## Mouse liver polar metabolites after a lethal dose of etomidate versus untreated controls (negative-mode HILIC)

Etomidate is an imidazole-based intravenous anaesthetic that potentiates GABA-A receptors and inhibits adrenal 11-beta-hydroxylase. In this comparison, mice receiving a lethal dose were set against control mice without etomidate. Right liver lobes were profiled by untargeted HILIC LC-MS in negative ion mode.

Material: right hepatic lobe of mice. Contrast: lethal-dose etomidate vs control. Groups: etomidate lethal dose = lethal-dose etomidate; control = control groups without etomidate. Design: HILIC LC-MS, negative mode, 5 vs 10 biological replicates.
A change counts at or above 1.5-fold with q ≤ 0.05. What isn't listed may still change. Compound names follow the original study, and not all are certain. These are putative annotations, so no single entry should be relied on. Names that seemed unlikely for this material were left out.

Of 139 compounds compared, 9 were higher and 5 lower in “etomidate lethal dose” than in “control”.

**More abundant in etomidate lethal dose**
p-Cresol sulfate: 30x, 5/5 agree, q=2e-05; 7-Ketodeoxycholic acid: 28x, 5/5 agree, q=0.04; Capric acid: 2.7x, 4/5 agree, q=0.05; Pantothenic acid: 2.6x, 5/5 agree, q=0.0006; Caprylic acid: 2.5x, 4/5 agree, q=0.05; Phenol sulfate: 2.1x, 5/5 agree, q=0.04; Threonic acid: 2x, 5/5 agree, q=0.004; Ribose: 1.8x, 5/5 agree, q=0.01; Xanthine: 1.5x, 4/5 agree, q=0.05.

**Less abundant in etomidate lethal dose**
UDP-glucuronic acid: 15x, 5/5 agree, q=0.0006; UDP-glucose: 3.2x, 4/5 agree, q=0.02; Glucuronic acid: 3x, 5/5 agree, q=0.001; Capryloylglycine: 1.6x, 5/5 agree, q=0.04; 2-Hydroxyglutaric acid: 1.5x, 5/5 agree, q=0.04.

The strongest decreases involve the glucuronidation donor UDP-glucuronic acid and its precursor UDP-glucose, together with glucuronic acid, which fits a heavy demand for glucuronide conjugation. The increases are led by p-cresol sulfate and 7-ketodeoxycholic acid. Because these animals died from the dose, changes linked to dying and to tissue collection time may be mixed with direct drug effects.